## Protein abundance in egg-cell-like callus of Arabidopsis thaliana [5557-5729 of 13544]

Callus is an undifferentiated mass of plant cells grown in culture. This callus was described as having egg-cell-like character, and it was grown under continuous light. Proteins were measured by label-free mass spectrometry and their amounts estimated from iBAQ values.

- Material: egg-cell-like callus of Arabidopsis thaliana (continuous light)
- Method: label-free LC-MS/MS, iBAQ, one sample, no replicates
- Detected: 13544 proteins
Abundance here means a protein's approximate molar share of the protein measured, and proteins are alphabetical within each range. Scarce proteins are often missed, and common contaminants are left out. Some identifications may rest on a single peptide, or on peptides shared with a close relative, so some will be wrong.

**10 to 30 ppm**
{"Gene name": "ACA7", "Accession": "O64806", "Protein name": "Putative calcium-transporting ATPase 7, plasma membrane-type"}
{"Gene name": "ADF6", "Accession": "Q9ZSK2", "Protein name": "Actin-depolymerizing factor 6"}
{"Gene name": "ADT5", "Accession": "Q9FNJ8", "Protein name": "Arogenate dehydratase 5, chloroplastic"}
{"Gene name": "AGO3", "Accession": "Q9SHF2", "Protein name": "Protein argonaute 3"}
{"Gene name": "AHP3", "Accession": "Q9SAZ5", "Protein name": "Histidine-containing phosphotransfer protein 3"}
{"Gene name": "ALKBH10B", "Accession": "Q9ZT92", "Protein name": "RNA demethylase ALKBH10B"}
{"Gene name": "ARAD1", "Accession": "Q6DBG8", "Protein name": "Probable arabinosyltransferase ARAD1"}
{"Gene name": "ARPC1A", "Accession": "O80856", "Protein name": "Actin-related protein 2/3 complex subunit 1A"}
{"Gene name": "ARR2", "Accession": "Q9ZWJ9", "Protein name": "Two-component response regulator ARR2"}
{"Gene name": "At1g06200", "Accession": "AT1G06200", "Protein name": "Peptidase S24/S26A/S26B/S26C family protein"}
{"Gene name": "AT1G07705", "Accession": "AT1G07705", "Protein name": ""}
{"Gene name": "At1g09920", "Accession": "AT1G09920", "Protein name": "TRAF-type domain-containing protein"}
{"Gene name": "At1g13190", "Accession": "AT1G13190", "Protein name": "F3F19.21 protein"}
{"Gene name": "At1g14310", "Accession": "AT1G14310", "Protein name": "F14L17.7 protein"}
{"Gene name": "At1g14450", "Accession": "Q9M9R9", "Protein name": "NADH dehydrogenase [ubiquinone] 1 beta subcomplex subunit 3-B"}
{"Gene name": "At1g15870", "Accession": "AT1G15870", "Protein name": "Mitochondrial glycoprotein family protein"}
{"Gene name": "At1g18700", "Accession": "AT1G18700", "Protein name": "DNAJ heat shock N-terminal domain-containing protein"}
{"Gene name": "At1g22180", "Accession": "AT1G22180", "Protein name": "CRAL-TRIO domain-containing protein"}
{"Gene name": "At1g27300", "Accession": "AT1G27300", "Protein name": "F17L21.9"}
{"Gene name": "At1g30910", "Accession": "AT1G30910", "Protein name": "MOSC domain-containing protein"}
{"Gene name": "At1g49140", "Accession": "Q9M9B4", "Protein name": "NADH dehydrogenase [ubiquinone] 1 beta subcomplex subunit 10-A"}
{"Gene name": "AT1G50120", "Accession": "AT1G50120", "Protein name": ""}
{"Gene name": "At1g55630", "Accession": "Q7X6A5", "Protein name": "Pentatricopeptide repeat-containing protein At1g55630"}
{"Gene name": "At1g55840", "Accession": "AT1G55840", "Protein name": "At1g55840/F14J16_2"}
{"Gene name": "At1g56140", "Accession": "C0LGH3", "Protein name": "Probable LRR receptor-like serine/threonine-protein kinase At1g56140"}
{"Gene name": "At1g60640", "Accession": "AT1G60640", "Protein name": "Stress response protein"}
{"Gene name": "At1g62150", "Accession": "AT1G62150", "Protein name": "Mitochondrial transcription termination factor family protein"}
{"Gene name": "At1g77840", "Accession": "Q9S825", "Protein name": "Probable eukaryotic translation initiation factor 5-2"}
{"Gene name": "At1g80940", "Accession": "AT1G80940", "Protein name": "F23A5.30 protein"}
{"Gene name": "At2g16880", "Accession": "Q9ZVX5", "Protein name": "Pentatricopeptide repeat-containing protein At2g16880"}
{"Gene name": "At2g26210", "Accession": "AT2G26210", "Protein name": "Uncharacterized protein At2g26210"}
{"Gene name": "At2g26680", "Accession": "AT2G26680", "Protein name": "Expressed protein"}
{"Gene name": "At2g32850", "Accession": "AT2G32850", "Protein name": "non-specific serine/threonine protein kinase"}
{"Gene name": "At2g34560", "Accession": "AT2G34560", "Protein name": "(thale cress) hypothetical protein"}
{"Gene name": "At2g37540", "Accession": "AT2G37540", "Protein name": "NAD(P)-binding Rossmann-fold superfamily protein"}
{"Gene name": "At2g39440", "Accession": "AT2G39440", "Protein name": "Ribonuclease H2 subunit C-like protein"}
{"Gene name": "At2g41650", "Accession": "AT2G41650", "Protein name": "(thale cress) hypothetical protein"}
{"Gene name": "At2g41950", "Accession": "AT2G41950", "Protein name": "At2g41950/T6D20.26"}
{"Gene name": "At2g42395", "Accession": "AT2G42395", "Protein name": "At2g42395"}
{"Gene name": "AT3G01740", "Accession": "AT3G01740", "Protein name": ""}
{"Gene name": "At3g04470", "Accession": "AT3G04470", "Protein name": "Uncharacterized protein At3g04470"}
{"Gene name": "At3g05675", "Accession": "Q8RX01", "Protein name": "BTB/POZ domain-containing protein At3g05675"}
{"Gene name": "At3g08930", "Accession": "Q9SR93", "Protein name": "LIMR family protein At3g08930"}
{"Gene name": "At3g11560", "Accession": "AT3G11560", "Protein name": "Uncharacterized protein At3g11560"}
{"Gene name": "At3g24040", "Accession": "AT3G24040", "Protein name": "Glycosyltransferase"}
{"Gene name": "At3g24530", "Accession": "AT3G24530", "Protein name": "AAA-type ATPase family protein / ankyrin repeat family protein"}
{"Gene name": "At3g25700", "Accession": "AT3G25700", "Protein name": "Eukaryotic aspartyl protease family protein"}
{"Gene name": "At3g26730", "Accession": "AT3G26730", "Protein name": "RING/U-box superfamily protein"}
{"Gene name": "At3g48480", "Accession": "AT3G48480", "Protein name": "Ubiquitin-like protease family profile domain-containing protein"}
{"Gene name": "AT3G49490", "Accession": "AT3G49490", "Protein name": ""}
{"Gene name": "At3g54350", "Accession": "AT3G54350", "Protein name": "(thale cress) hypothetical protein"}
{"Gene name": "At3g56720", "Accession": "AT3G56720", "Protein name": "Pre-mRNA-splicing factor"}
{"Gene name": "At3g62370", "Accession": "AT3G62370", "Protein name": "AT3G62370 protein"}
{"Gene name": "At4g00231", "Accession": "AT4G00231", "Protein name": "MEE50"}
{"Gene name": "At4g10000", "Accession": "AT4G10000", "Protein name": "Thioredoxin family protein"}
{"Gene name": "At4g10930", "Accession": "Q8L7I1", "Protein name": "Uncharacterized protein At4g10930"}
{"Gene name": "At4g13270", "Accession": "AT4G13270", "Protein name": "Uncharacterized protein AT4g13270"}
{"Gene name": "At4g13730", "Accession": "AT4G13730", "Protein name": "Ypt/Rab-GAP domain of gyp1p superfamily protein"}
{"Gene name": "At4g17483", "Accession": "AT4G17483", "Protein name": "Uncharacterized protein At4g17483"}
{"Gene name": "At4g20930", "Accession": "Q9SUC0", "Protein name": "Probable 3-hydroxyisobutyrate dehydrogenase, mitochondrial"}
{"Gene name": "At4g23330", "Accession": "AT4G23330", "Protein name": "BLOC-1-related complex subunit 6 C-terminal helix domain-containing protein"}
{"Gene name": "At4g25770", "Accession": "AT4G25770", "Protein name": "(thale cress) hypothetical protein"}
{"Gene name": "At4g27740", "Accession": "Q2V3E2", "Protein name": "Protein yippee-like At4g27740"}
{"Gene name": "At4g31490", "Accession": "Q9SV20", "Protein name": "Coatomer subunit beta-2"}
{"Gene name": "At5g07360", "Accession": "AT5G07360", "Protein name": "Amidase family protein"}
{"Gene name": "At5g10950", "Accession": "AT5G10950", "Protein name": "Tudor/PWWP/MBT superfamily protein"}
{"Gene name": "At5g19900", "Accession": "AT5G19900", "Protein name": "PRLI-interacting factor A"}
{"Gene name": "At5g22080", "Accession": "AT5G22080", "Protein name": "Chaperone DnaJ-domain superfamily protein"}
{"Gene name": "At5g23340", "Accession": "AT5G23340", "Protein name": "(thale cress) hypothetical protein"}
{"Gene name": "At5g25270", "Accession": "AT5G25270", "Protein name": "Ubiquitin-like superfamily protein"}
{"Gene name": "At5g41330", "Accession": "Q9FN67", "Protein name": "BTB/POZ domain-containing protein At5g41330"}
{"Gene name": "At5g52180", "Accession": "AT5G52180", "Protein name": "Dbj|BAA83359.1"}
{"Gene name": "At5g53330", "Accession": "AT5G53330", "Protein name": "(thale cress) hypothetical protein"}
{"Gene name": "At5g53860", "Accession": "AT5G53860", "Protein name": "Uncharacterized protein At5g53860"}
{"Gene name": "At5g54830", "Accession": "Q9FFU6", "Protein name": "Cytochrome b561, DM13 and DOMON domain-containing protein At5g54830"}
{"Gene name": "At5g55050", "Accession": "Q9FIA1", "Protein name": "GDSL esterase/lipase At5g55050"}
{"Gene name": "At5g55270", "Accession": "AT5G55270", "Protein name": "KIB1-4 beta-propeller domain-containing protein"}
{"Gene name": "At5g57270", "Accession": "AT5G57270", "Protein name": "Core-2/I-branching beta-1,6-N-acetylglucosaminyltransferase family protein"}
{"Gene name": "At5g58370", "Accession": "AT5G58370", "Protein name": "EngB-type G domain-containing protein"}
{"Gene name": "At5g58730", "Accession": "Q93Z01", "Protein name": "Inositol 3-kinase"}
{"Gene name": "At5g59210", "Accession": "AT5G59210", "Protein name": "Myosin heavy chain-like protein"}
{"Gene name": "At5g63830", "Accession": "AT5G63830", "Protein name": "HIT-type domain-containing protein"}
{"Gene name": "At5g64090", "Accession": "AT5G64090", "Protein name": "Hyccin"}
{"Gene name": "At5g64970", "Accession": "Q9LV81", "Protein name": "Probable mitochondrial adenine nucleotide transporter BTL3"}
{"Gene name": "At5g66810", "Accession": "AT5G66810", "Protein name": "CTLH domain-containing protein"}
{"Gene name": "B'BETA", "Accession": "O04376", "Protein name": "Serine/threonine protein phosphatase 2A 57 kDa regulatory subunit B' beta isoform"}
{"Gene name": "B'THETA", "Accession": "Q8LF36", "Protein name": "Serine/threonine protein phosphatase 2A 57 kDa regulatory subunit B' theta isoform"}
{"Gene name": "BAM2", "Accession": "O65258", "Protein name": "Beta-amylase 2, chloroplastic"}
{"Gene name": "BETAC-AD", "Accession": "O81742", "Protein name": "Beta-adaptin-like protein C"}
{"Gene name": "BLI", "Accession": "Q9LIQ9", "Protein name": "Protein BLISTER"}
{"Gene name": "BRIX1-1", "Accession": "Q9LE16", "Protein name": "Ribosome biogenesis protein BRX1 homolog 1"}
{"Gene name": "CER16", "Accession": "F4K8S5", "Protein name": "Protein ECERIFERUM 16"}
{"Gene name": "CESA1", "Accession": "O48946", "Protein name": "Cellulose synthase A catalytic subunit 1 [UDP-forming]"}
{"Gene name": "CKL12", "Accession": "Q8VYK9", "Protein name": "Casein kinase 1-like protein 12"}
{"Gene name": "CML5", "Accession": "O22845", "Protein name": "Calmodulin-like protein 5"}
{"Gene name": "CPFTSY", "Accession": "O80842", "Protein name": "Cell division protein FtsY homolog, chloroplastic"}
{"Gene name": "CPK8", "Accession": "Q42438", "Protein name": "Calcium-dependent protein kinase 8"}
{"Gene name": "CPR1", "Accession": "Q9SU30", "Protein name": "F-box protein CPR1"}
{"Gene name": "CRK29", "Accession": "Q8S9L6", "Protein name": "Cysteine-rich receptor-like protein kinase 29"}
{"Gene name": "CSTF77", "Accession": "Q8GUP1", "Protein name": "Cleavage stimulation factor subunit 77"}
{"Gene name": "CuAOgamma2", "Accession": "Q9M2B9", "Protein name": "Amine oxidase [copper-containing] gamma 2"}
{"Gene name": "DPB2", "Accession": "Q500V9", "Protein name": "DNA polymerase epsilon subunit B"}
{"Gene name": "ECA3", "Accession": "Q9SY55", "Protein name": "Calcium-transporting ATPase 3, endoplasmic reticulum-type"}
{"Gene name": "ERDJ2B", "Accession": "F4JIN3", "Protein name": "DnaJ protein ERDJ2B"}
{"Gene name": "FIPS5", "Accession": "F4KDH9", "Protein name": "FIP1[V]-like protein"}
{"Gene name": "FLA10", "Accession": "Q9LZX4", "Protein name": "Fasciclin-like arabinogalactan protein 10"}
{"Gene name": "FLXL3", "Accession": "Q9C717", "Protein name": "Protein FLX-like 3"}
{"Gene name": "FTB", "Accession": "Q38920", "Protein name": "Protein farnesyltransferase subunit beta"}
{"Gene name": "FZL", "Accession": "Q1KPV0", "Protein name": "Probable transmembrane GTPase FZO-like, chloroplastic"}
{"Gene name": "GCP4", "Accession": "Q9M350", "Protein name": "Gamma-tubulin complex component 4"}
{"Gene name": "GDPDL1", "Accession": "Q7Y208", "Protein name": "Glycerophosphodiester phosphodiesterase GDPDL1"}
{"Gene name": "GNA1", "Accession": "Q9LFU9", "Protein name": "Glucosamine 6-phosphate N-acetyltransferase"}
{"Gene name": "GSTU25", "Accession": "Q9SHH7", "Protein name": "Glutathione S-transferase U25"}
{"Gene name": "HSFA1D", "Accession": "Q9LQM7", "Protein name": "Heat stress transcription factor A-1d"}
{"Gene name": "IAR1", "Accession": "Q9M647", "Protein name": "IAA-alanine resistance protein 1"}
{"Gene name": "ISA1", "Accession": "O04196", "Protein name": "Isoamylase 1, chloroplastic"}
{"Gene name": "KIC", "Accession": "Q9ZPX9", "Protein name": "Calcium-binding protein KIC"}
{"Gene name": "KIN5D", "Accession": "Q9LZU5", "Protein name": "Kinesin-like protein KIN-5D"}
{"Gene name": "KNAT4", "Accession": "P48001", "Protein name": "Homeobox protein knotted-1-like 4"}
{"Gene name": "M3KE1", "Accession": "Q9LJD8", "Protein name": "MAP3K epsilon protein kinase 1"}
{"Gene name": "MED6", "Accession": "F4IXJ7", "Protein name": "Mediator of RNA polymerase II transcription subunit 6"}
{"Gene name": "MFDR", "Accession": "Q8W3L1", "Protein name": "NADPH:adrenodoxin oxidoreductase, mitochondrial"}
{"Gene name": "MICU", "Accession": "Q9SZ45", "Protein name": "Calcium uptake protein, mitochondrial"}
{"Gene name": "MNM1", "Accession": "Q8L7T9", "Protein name": "Protein METABOLIC NETWORK MODULATOR 1"}
{"Gene name": "MNS3", "Accession": "Q93Y37", "Protein name": "Mannosyl-oligosaccharide 1,2-alpha-mannosidase MNS3"}
{"Gene name": "NOP2C", "Accession": "Q84MA1", "Protein name": "rRNA (cytosine-C(5))-methyltransferase NOP2C"}
{"Gene name": "NRPE1", "Accession": "Q5D869", "Protein name": "DNA-directed RNA polymerase V subunit 1"}
{"Gene name": "NUDT15", "Accession": "Q8GYB1", "Protein name": "Nudix hydrolase 15, mitochondrial"}
{"Gene name": "NUDT9", "Accession": "Q8VYR2", "Protein name": "Nudix hydrolase 9"}
{"Gene name": "ORLIKE", "Accession": "Q8VYD8", "Protein name": "Protein ORANGE-LIKE, chloroplastic"}
{"Gene name": "ORP1C", "Accession": "Q8L751", "Protein name": "Oxysterol-binding protein-related protein 1C"}
{"Gene name": "P4H3", "Accession": "Q9LN20", "Protein name": "Probable prolyl 4-hydroxylase 3"}
{"Gene name": "PBS1", "Accession": "Q9FE20", "Protein name": "Serine/threonine-protein kinase PBS1"}
{"Gene name": "PER21", "Accession": "Q42580", "Protein name": "Peroxidase 21"}
{"Gene name": "PER9", "Accession": "Q96512", "Protein name": "Peroxidase 9"}
{"Gene name": "PHL3", "Accession": "Q8LAJ7", "Protein name": "Protein PHR1-LIKE 3"}
{"Gene name": "PIR", "Accession": "Q5S2C3", "Protein name": "Protein PIR"}
{"Gene name": "PLM", "Accession": "Q9XIG2", "Protein name": "Protein PHLOEM UNLOADING MODULATOR"}
{"Gene name": "PPOX1", "Accession": "P55826", "Protein name": "Protoporphyrinogen oxidase 1, chloroplastic"}
{"Gene name": "PRA1A2", "Accession": "Q8GWC3", "Protein name": "PRA1 family protein A2"}
{"Gene name": "PRA1F4", "Accession": "Q9LIC7", "Protein name": "PRA1 family protein F4"}
{"Gene name": "PTC52", "Accession": "Q8W496", "Protein name": "Protochlorophyllide-dependent translocon component 52, chloroplastic"}
{"Gene name": "PUB13", "Accession": "Q9SNC6", "Protein name": "U-box domain-containing protein 13"}
{"Gene name": "RABA4B", "Accession": "Q9SMQ6", "Protein name": "Ras-related protein RABA4b"}
{"Gene name": "RLT2", "Accession": "Q9FFH1", "Protein name": "Homeobox-DDT domain protein RLT2"}
{"Gene name": "RUP2", "Accession": "Q9FFA7", "Protein name": "WD repeat-containing protein RUP2"}
{"Gene name": "SAP", "Accession": "Q9FKH1", "Protein name": "Transcriptional regulator STERILE APETALA"}
{"Gene name": "SAT32", "Accession": "AT1G27760", "Protein name": ""}
{"Gene name": "SCL1", "Accession": "Q9SDQ3", "Protein name": "Scarecrow-like protein 1"}
{"Gene name": "SCYL2B", "Accession": "Q9C9H8", "Protein name": "SCY1-like protein 2 B"}
{"Gene name": "SEC5B", "Accession": "F4HWE6", "Protein name": "Exocyst complex component SEC5B"}
{"Gene name": "SKIP22", "Accession": "Q9ZUB8", "Protein name": "F-box protein SKIP22"}
{"Gene name": "SKL2", "Accession": "O82290", "Protein name": "Probable inactive shikimate kinase like 2, chloroplastic"}
{"Gene name": "SLD5", "Accession": "Q6NQP5", "Protein name": "DNA replication complex GINS protein SLD5"}
{"Gene name": "SLK2", "Accession": "Q94BP0", "Protein name": "Probable transcriptional regulator SLK2"}
{"Gene name": "SUA", "Accession": "F4JCU0", "Protein name": "SUPPRESSOR OF ABI3-5"}
{"Gene name": "SUVR2", "Accession": "Q9FNC7", "Protein name": "Probable inactive histone-lysine N-methyltransferase SUVR2"}
{"Gene name": "SUVR3", "Accession": "Q9SRV2", "Protein name": "Histone-lysine N-methyltransferase SUVR3"}
{"Gene name": "TBL16", "Accession": "F4K5L5", "Protein name": "Protein trichome birefringence-like 16"}
{"Gene name": "TCP22", "Accession": "Q9C7G4", "Protein name": "Transcription factor TCP22"}
{"Gene name": "TFCC", "Accession": "Q9SMR2", "Protein name": "Tubulin-folding cofactor C"}
{"Gene name": "TIM14-1", "Accession": "Q8RV04", "Protein name": "Mitochondrial import inner membrane translocase subunit TIM14-1"}
{"Gene name": "TOM2AH2", "Accession": "Q93XY5", "Protein name": "Tetraspanin-18"}
{"Gene name": "UBA1A", "Accession": "Q9SHZ6", "Protein name": "UBP1-associated proteins 1A"}
{"Gene name": "UBC16", "Accession": "Q9FWT2", "Protein name": "Probable ubiquitin-conjugating enzyme E2 16"}
{"Gene name": "UGT73B4", "Accession": "Q7Y232", "Protein name": "UDP-glycosyltransferase 73B4"}
{"Gene name": "UKL3", "Accession": "Q8VYB2", "Protein name": "Uridine kinase-like protein 3"}
{"Gene name": "UTR3", "Accession": "Q9M9S6", "Protein name": "UDP-galactose/UDP-glucose transporter 3"}
{"Gene name": "VAD1", "Accession": "F4HVW5", "Protein name": "Protein VASCULAR ASSOCIATED DEATH 1, chloroplastic"}
{"Gene name": "VPS3", "Accession": "F4I312", "Protein name": "Vacuolar sorting protein 3"}
{"Gene name": "WRKY15", "Accession": "O22176", "Protein name": "Probable WRKY transcription factor 15"}
{"Gene name": "XI-1", "Accession": "Q39160", "Protein name": "Myosin-5"}
{"Gene name": "XI-K", "Accession": "F4K5J1", "Protein name": "Myosin-17"}